**TG 16:0_16:1_18:2**

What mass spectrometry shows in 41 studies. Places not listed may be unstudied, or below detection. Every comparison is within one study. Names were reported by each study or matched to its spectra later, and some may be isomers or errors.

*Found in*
- liver (Mus musculus) — 6 studies
- blood serum (Homo sapiens) — 4 studies
- blood plasma (Mus musculus) — 3 studies
- blood plasma (Homo sapiens) — 2 studies
- heart (Mus musculus) — 2 studies
- coelomic fluid (Azumapecten farreri) — 1 study
- BmN cells (Bombyx mori) — 1 study
- seed (Coffea arabica) — 1 study
- kidney marrow (Danio rerio) — 1 study
- blood serum (Gallus gallus) — 1 study
- iPSC-derived brain organoids (Homo sapiens) — 1 study
- breast cancer cell lines (Homo sapiens) — 1 study
- colorectal tumor (Homo sapiens) — 1 study
- LIM1215 cells (Homo sapiens) — 1 study
- HEC-1-B cells (Homo sapiens) — 1 study
- meningioma (Homo sapiens) — 1 study
- corpus callosum (Homo sapiens) — 1 study
- PANC-1 cells (Homo sapiens) — 1 study
- SW1990 cells (Homo sapiens) — 1 study
- gastrocnemius muscle (Mus musculus) — 1 study
- skin wound (Mus musculus) — 1 study
- skin (Mus musculus) — 1 study
- C2C12 cells (Mus musculus) — 1 study
- milk (Mus musculus) — 1 study
- kidney (Mus musculus) — 1 study
- testis (Mus musculus) — 1 study
- colon contents (Mus musculus) — 1 study
- colon contents (Mus musculus with Trichinella spiralis) — 1 study
- backfat (Sus scrofa) — 1 study
- liver (Sus scrofa) — 1 study
- larva (Tenebrio molitor) — 1 study

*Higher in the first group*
- high-MUFA diet vs low-fat diet, both under cold exposure with calorie restriction, in interscapular brown adipose tissue of mice: 2.2x (n=5)

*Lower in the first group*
- ACSL1 shRNA knockdown vs control shRNA, in adipocytes differentiated in culture from Ovis aries preadipocytes: 2.2x (n=6)
- JTC801 (3.5 µM, 12 h) vs untreated, in human SW1990 pancreatic cancer cells: 2.4x (n=6)